# Effect of antibiotic treatment on colonic content metabolites in DHA-fed mice

Mice fed docosahexaenoic acid (DHA) were given a combined antibiotic regimen to deplete the gut microbiota and were compared with mice fed DHA alone. Colonic contents were profiled by untargeted LC-MS. Many luminal metabolites, including secondary bile acids, are made or modified by gut bacteria.

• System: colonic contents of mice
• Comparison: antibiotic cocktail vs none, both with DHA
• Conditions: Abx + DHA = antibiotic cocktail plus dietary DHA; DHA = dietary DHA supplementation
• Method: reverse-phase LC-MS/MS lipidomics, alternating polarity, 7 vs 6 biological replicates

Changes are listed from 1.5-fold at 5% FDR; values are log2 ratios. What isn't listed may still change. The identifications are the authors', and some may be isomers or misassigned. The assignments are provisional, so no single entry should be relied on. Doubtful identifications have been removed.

Of 39 compounds compared, 7 were higher and 12 lower in “Abx + DHA” than in “DHA”.

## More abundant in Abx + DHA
compound	log2 ratio	same direction in	q
Daidzein	+3.7	7/7	6e-05
Genistein	+2.6	7/7	0.002
Arachidonic acid	+1.4	7/7	0.01
EPA	+1.2	7/7	0.0007
Sphingosine	+1.0	7/7	0.0007
N-Acetylneuraminic acid	+0.8	7/7	0.02
alpha-Tocopherol	+0.6	7/7	0.02

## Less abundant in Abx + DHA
compound	log2 ratio	same direction in	q
Deoxycholic acid	-7.0	7/7	2e-06
beta-Muricholic acid	-4.6	6/7	0.03
Adrenic acid	-4.0	7/7	0.002
Adenine	-3.6	7/7	0.01
Deoxyadenosine	-3.3	7/7	0.009
Adenosine	-3.2	7/7	0.006
Hypoxanthine	-2.9	7/7	0.002
Uracil	-2.6	7/7	0.002
3-Hydroxyphenylpropanoic acid	-2.6	7/7	0.004
Cholic acid	-2.5	7/7	6e-05
Indole-3-carboxaldehyde	-1.5	7/7	0.02
Stearoyl ethanolamide	-0.6	7/7	0.05

Deoxycholic acid, a secondary bile acid produced by bacterial 7-alpha-dehydroxylation, falls most steeply. The unconjugated primary bile acids beta-muricholic and cholic acid also fall, which fits a loss of bacterial deconjugation. The soy isoflavones daidzein and genistein rise, consistent with fewer bacteria to break them down, and several nucleobases and nucleosides drop.